Targeted metabolites in axenic Thalassiosira pseudonana culture filtrate, 8 h sampling (negative ion mode)

The marine diatom Thalassiosira pseudonana was grown without bacteria for seven days in L1+Si, a medium free of organic carbon, so any organic molecules in the filtrate were released by the diatom. Filtrate collected at the 8 h point of the experiment was derivatized with benzoyl chloride and analysed by targeted reverse-phase LC-MS/MS in negative ion mode. These axenic cultures serve as the reference against which bacterial drawdown of diatom exometabolites is judged.

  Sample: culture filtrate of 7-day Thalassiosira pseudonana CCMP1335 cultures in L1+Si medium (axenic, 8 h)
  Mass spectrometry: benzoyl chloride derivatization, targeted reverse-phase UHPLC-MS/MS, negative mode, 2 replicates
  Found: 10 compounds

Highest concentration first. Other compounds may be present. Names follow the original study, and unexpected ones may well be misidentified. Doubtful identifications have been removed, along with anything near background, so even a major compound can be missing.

Aspartic acid; Proline; Asparagine; Glucose 6-phosphate: found in 1 of 2; Thymidine; AMP: found in 1 of 2; Homoserine; Pantothenic acid; 3'-AMP; 2-Aminoethylphosphonic acid: found in 1 of 2.

Aspartic acid makes up most of the quantified signal, with proline and asparagine next, so amino acids lead the diatom's released small molecules in this panel. Only compounds matched to authentic standards were measured, so the list is a targeted panel and not a full survey of dissolved organic matter.